Title: Metabolites detected in mouse C2C12 myotubes by positive-mode HILIC LC-MS

Untreated mouse C2C12 myotubes, differentiated from myoblasts in low-serum medium, were extracted with cold methanol and analysed by hydrophilic-interaction LC-MS in positive ion mode. These cells served as controls in a study of resveratrol metabolism.

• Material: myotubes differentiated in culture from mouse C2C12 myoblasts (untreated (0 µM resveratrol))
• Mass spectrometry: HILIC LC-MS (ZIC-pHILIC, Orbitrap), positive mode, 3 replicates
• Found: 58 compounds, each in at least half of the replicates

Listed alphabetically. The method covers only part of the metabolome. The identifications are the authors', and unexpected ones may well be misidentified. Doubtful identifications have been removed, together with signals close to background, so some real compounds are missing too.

• 3-Carboxypropyl trimethylammonium
• Adenine
• ADP
• AMP
• Arginine
• Argininosuccinic acid
• ATP
• CAR 2:0
• CAR 3:0
• CAR 4:0
• CAR 5:0
• CAR 6:0
• Carnitine
• CDP
• CDP-choline
• Citric acid
• Creatine
• Creatinine
• CTP
• Diphosphoglyceric acid
• GDP
• Glutamic acid
• Glutamine
• Glutathione disulfide
• Glycerophosphocholine
• GMP — detected in 2 of 3
• GTP
• Guanosine — detected in 2 of 3
• Histidine
• Hypoxanthine
• IMP
• Inosine
• Kynurenine
• Lysine
• Methionine
• N-Acetylleucine or N-Acetylisoleucine
• NAD+
• NADP+
• NADPH
• Nicotinamide
• Ophthalmic acid
• Pantothenic acid
• Phenylalanine
• Phosphocreatine
• Proline
• S-Adenosylhomocysteine
• S-Adenosylmethionine
• Taurine
• Threonine
• Trimethyllysine
• Tryptophan
• Tyrosine
• UDP
• UDP-glucose
• UDP-glucuronic acid
• UDP-N-acetylglucosamine
• UMP — detected in 2 of 3
• UTP

Carnitine and a series of short-chain acylcarnitines are detected alongside creatine and phosphocreatine, fitting muscle-type cells. Nucleotides, NAD(P) cofactors and S-adenosylmethionine are also present.